== Effect of metronidazole on colonic content metabolites in DHA-fed mice ==

Mice fed docosahexaenoic acid (DHA) received metronidazole, an antibiotic active mainly against anaerobic bacteria, and were compared with mice fed DHA alone. Colonic contents were profiled by untargeted LC-MS to see which luminal metabolites shift when the anaerobic community is reshaped.

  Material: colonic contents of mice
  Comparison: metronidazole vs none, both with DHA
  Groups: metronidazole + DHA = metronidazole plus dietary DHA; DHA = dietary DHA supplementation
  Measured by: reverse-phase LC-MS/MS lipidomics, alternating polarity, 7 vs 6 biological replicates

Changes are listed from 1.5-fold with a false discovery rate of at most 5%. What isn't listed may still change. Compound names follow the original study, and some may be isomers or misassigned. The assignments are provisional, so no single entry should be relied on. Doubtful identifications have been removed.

Of 39 compounds compared, 3 were higher and 3 lower in “metronidazole + DHA” than in “DHA”.

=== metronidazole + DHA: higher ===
Genistein: 6.4x, 6/7 agree; beta-Muricholic acid: 3.5x, 7/7 agree; Succinic acid: 2.4x, 6/7 agree.

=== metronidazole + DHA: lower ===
Adrenic acid: 30x, 7/7 agree; Adenosine: 4.1x, 7/7 agree; Stearoyl ethanolamide: 2.3x, 7/7 agree.

Beta-muricholic acid, a mouse primary bile acid, and the soy isoflavone genistein rise, while adrenic acid and adenosine fall.